Title: Hyp-Gly

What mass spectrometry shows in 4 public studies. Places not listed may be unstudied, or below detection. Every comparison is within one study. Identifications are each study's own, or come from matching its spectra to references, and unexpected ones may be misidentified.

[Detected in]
intestinal contents (Micropterus salmoides)  1 study
blood serum (Mus musculus)  1 study
colon contents (Mus musculus)  1 study
cervix (Sus scrofa)  1 study